## Polar metabolites detected in negative ion mode in leaves of unstressed maize B73 seedlings

Leaves of maize B73 seedlings were sampled before an osmotic stress treatment. The extracts were profiled by widely targeted LC-MS/MS in negative ion mode, which favours organic acids, sugar phosphates, phenolic acids and flavonoid glycosides.

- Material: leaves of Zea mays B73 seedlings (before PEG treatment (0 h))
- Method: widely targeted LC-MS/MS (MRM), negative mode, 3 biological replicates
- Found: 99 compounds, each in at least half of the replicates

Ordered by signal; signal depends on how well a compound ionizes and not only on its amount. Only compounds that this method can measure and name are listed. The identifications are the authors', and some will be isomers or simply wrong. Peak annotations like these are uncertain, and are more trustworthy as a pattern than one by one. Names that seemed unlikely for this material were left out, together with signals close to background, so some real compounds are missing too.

1. Malic acid (tentative)
2. Citric acid
3. LPG 16:0
4. Isovitexin (tentative)
5. Isoorientin
6. Galactinol
7. Cryptochlorogenic acid (tentative)
8. Chlorogenic acid (tentative)
9. Succinic acid (tentative)
10. Isocitric acid
11. 1-O-Feruloyl-beta-D-glucose (tentative)
12. Sedoheptulose 7-phosphate
13. Maltose (tentative)
14. LPC 18:2
15. Glucose 1-phosphate (tentative)
16. Glutathione
17. Sucrose (tentative)
18. MGMG 18:2
19. 3-O-p-Coumaroylquinic acid
20. 5-p-Coumaroylquinic acid
21. Quinic acid
22. UDP-glucose
23. 2-Oxoglutaric acid
24. Azelaic acid
25. Neochlorogenic acid (tentative)
26. Phosphoenolpyruvic acid
27. Caffeic acid
28. 1-O-p-Coumaroyl-beta-D-glucose (tentative)
29. 13-Hydroxyoctadecatrienoic acid
30. Trehalose (tentative)
31. Salicylic acid 2-O-glucoside
32. Xanthine
33. 3-Phosphoglyceric acid
34. 2-Isopropylmalic acid
35. Glucose 6-phosphate (tentative)
36. 3-Isopropylmalic acid (tentative)
37. Aspartic acid (tentative)
38. Arachidic acid
39. Fructose 6-phosphate (tentative)
40. UDP-xylose
41. Glucose (tentative)
42. 9-HODE (tentative)
43. 13-HODE (tentative)
44. 4-Hydroxybenzaldehyde
45. Tryptophan
46. NADP+
47. Orotic acid
48. FMN
49. LPG 16:1
50. Xanthosine
51. Glyceric acid
52. Ascorbic acid
53. Glycerophosphoglycerol
54. alpha-Linolenic acid (tentative)
55. Malonic acid
56. 4-Hydroxybenzoic acid
57. 1-Caffeoyl-beta-D-glucose (tentative)
58. Gluconic acid
59. Phenylpyruvic acid
60. Glutathione disulfide
61. Ribulose 5-phosphate
62. Allantoin
63. Dehydroascorbic acid
64. Threonic acid
65. 6-C-Glucosyl-2-hydroxynaringenin
66. Pyridoxal 5'-phosphate
67. UDP-N-acetylglucosamine
68. Ferulic acid (tentative)
69. Inositol
70. UMP
71. Shikimic acid
72. 12-OPDA
73. Uridine
74. N-Acetylglutamic acid
75. Dihydroxyacetone phosphate
76. Fumaric acid
77. Glycerophosphoinositol
78. Uric acid
79. Salicylic acid
80. gamma-Glu-Cys
81. FA 16:1 (tentative)
82. Raffinose (tentative)
83. 9-HOTrE (tentative)
84. Pseudouridine
85. Phosphoethanolamine
86. Arabinose (tentative)
87. Abscisic acid
88. Naringenin (tentative)
89. Sucrose 6-phosphate
90. Quinolinic acid
91. 2-Oxoadipic acid
92. Digalactosylglycerol
93. Xylose (tentative)
94. Trehalose 6-phosphate
95. Palmitic acid
96. Sinapic acid
97. N-Acetylornithine
98. Fructose 1,6-bisphosphate
99. Tricin 7-glucuronide

Organic acids of the citric acid cycle (malic, citric, succinic and isocitric acid) lead the list, along with the C-glycosyl flavones isovitexin and isoorientin, galactinol and the caffeoyl- and coumaroylquinic acids. Signal intensities depend on how well each compound ionizes, so the ranking is only a rough guide to relative amounts. Names marked tentative rest on partial evidence.